Title: Leu-Met

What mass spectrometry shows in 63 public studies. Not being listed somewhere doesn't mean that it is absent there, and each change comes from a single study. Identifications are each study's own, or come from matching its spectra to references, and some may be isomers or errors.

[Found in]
* feces (Mus musculus) — 11 studies
* feces (Homo sapiens) — 4 studies
* cecal contents (Mus musculus) — 3 studies
* colon contents (Mus musculus) — 3 studies
* cecal contents (Gallus gallus) — 2 studies
* saliva (Homo sapiens) — 2 studies
* intestinal contents (Acrossocheilus fasciatus) — 1 study
* salivary gland (Aedes aegypti) — 1 study
* cultured cells (Alexandrium pacificum) — 1 study
* feces (Andrias davidianus) — 1 study
* abdomen (Apis mellifera) — 1 study
* fruiting body (Auricularia heimuer) — 1 study
* cultured cells (Bacillus siamensis) — 1 study
* jejunal contents (Bos taurus) — 1 study
* seed (Chenopodium quinoa) — 1 study
* pistil (Clematis) — 1 study
* intestine (Ctenopharyngodon idella) — 1 study
* hindgut (Cyprinus carpio) — 1 study
* hindgut (Cyprinus carpio with Aeromonas hydrophila) — 1 study
* liver (Eleutheronema tetradactylum) — 1 study
* intestine (Eleutheronema tetradactylum) — 1 study
* jejunal contents (Gallus gallus) — 1 study
* leaf (Ginkgo biloba) — 1 study
* HONE-1 cells (Homo sapiens) — 1 study
* T47D cells (Homo sapiens) — 1 study
* HCT116 cells (Homo sapiens) — 1 study
* HK-2 cells (Homo sapiens) — 1 study
* left atrial appendage (Homo sapiens) — 1 study
* colorectum (Homo sapiens) — 1 study
* colon (Macaca fascicularis) — 1 study
* blood serum (Mus musculus) — 1 study
* feces (Mus musculus with Rhizopus microsporus) — 1 study
* hepatocellular carcinoma (Mus musculus) — 1 study
* liver (Mus musculus) — 1 study
* intestinal contents (Mus musculus) — 1 study
* NIH-3T3 cells (Mus musculus) — 1 study
* cultured cells (Nostoc sp.) — 1 study
* longissimus dorsi muscle (Oryctolagus cuniculus) — 1 study
* cecal contents (Rattus norvegicus) — 1 study
* shoot (Secale cereale) — 1 study
* intestinal contents (Siniperca chuatsi) — 1 study
* cultured cells (Streptomyces virginiae) — 1 study
* ileal contents (Sus scrofa) — 1 study
* stinky tofu brine (microbial community with Glycine max) — 1 study

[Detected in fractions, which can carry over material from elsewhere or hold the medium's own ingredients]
* cultured cells, culture medium (Enterococcus faecium) — 1 study
* cultured cells, culture medium (Rhizopus microsporus) — 1 study
* cultured cells, culture medium (Saccharomyces cerevisiae) — 1 study
* cultured cells, culture medium (Saccharomyces cerevisiae with Weissella confusa) — 1 study
* cultured cells, extracellular vesicles (Shewanella oneidensis) — 1 study
* cultured cells, culture medium (Weissella confusa) — 1 study

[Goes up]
* mycelium of Streptomyces strain KH13 (Streptomyces virginiae) scraped from CPDA plates; confrontation culture with fungal pathogen vs KH13 grown alone: 17× (n=3)
* Changsha stinky tofu fermentation brine; 45 days vs 0 days of fermentation: 5× (n=6)
* Changsha stinky tofu fermentation brine; 60 days vs 0 days of fermentation: 4.2× (n=6)

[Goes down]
* culture supernatant of Saccharomyces cerevisiae F23; Weissella confusa-conditioned medium vs fresh YPDM: 2.1× (n=3)
* intestinal contents of male C57BL/6J mice; 24 h fasting vs ad libitum feeding: 6.7× (n=5)